## Glucopyranose

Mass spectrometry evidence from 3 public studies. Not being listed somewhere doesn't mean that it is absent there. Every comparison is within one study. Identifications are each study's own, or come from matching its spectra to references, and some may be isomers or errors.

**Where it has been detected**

* cultured cells (Chlamydomonas reinhardtii) | 1 study
* blood plasma (Mus musculus) | 1 study
* hot spring microbial mat (microbial community) | 1 study

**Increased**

* cell-wall deficient Chlamydomonas reinhardtii CC-400 cw15 cells grown in light in TAP medium | nitrogen deprivation 2 h vs 0 h | 6.6x (n=3)

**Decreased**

* top 5 mm of a hot spring chlorophototrophic microbial mat (Mushroom Spring, Yellowstone) | mid-day (13:30 h) vs night (01:00 h) | 2.3x (n=3)